Title: Polar metabolites detected in shoots of Lotus uliginosus grown without added salt

Lotus uliginosus (greater bird's-foot trefoil) is a forage legume adapted to wet, acidic soils. Shoots (leaves, petioles and stems) were harvested from vegetative plants grown for 32 days in soil with no added NaCl. Polar extracts were derivatized and analysed by GC–MS.

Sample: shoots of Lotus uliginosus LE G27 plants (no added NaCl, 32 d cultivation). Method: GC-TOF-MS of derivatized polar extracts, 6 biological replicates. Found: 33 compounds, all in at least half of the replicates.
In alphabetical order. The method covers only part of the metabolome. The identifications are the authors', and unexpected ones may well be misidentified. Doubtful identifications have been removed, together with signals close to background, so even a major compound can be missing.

2-Isopropylmalic acid; 4-Hydroxybenzoic acid: seen in 5 of 6; 4-Hydroxybutyric acid: seen in 4 of 6; 4-Hydroxycinnamic acid; 4-O-Methyl-myo-inositol; Alanine; Azelaic acid: seen in 4 of 6; beta-Alanine; Catechin; Dehydroascorbic acid; Erythritol; Ferulic acid: seen in 4 of 6; Fructose; Fumaric acid; Galactinol; Galactonic acid.
Glucaric acid; Gluconolactone; Glucose; Glutamic acid; Glyceric acid; Glycine; Malonic acid; Maltose: seen in 5 of 6; myo-Inositol; Orotic acid; Phosphate; Pinitol; Serine; Succinic acid; Sucrose; Threonine.
Trehalose.

Catechin, a flavan-3-ol building block of the condensed tannins for which this species is known, was detected along with the hydroxycinnamic acids ferulic and 4-hydroxycinnamic acid. The cyclitols pinitol and 4-O-methyl-myo-inositol, and galactinol, are also present.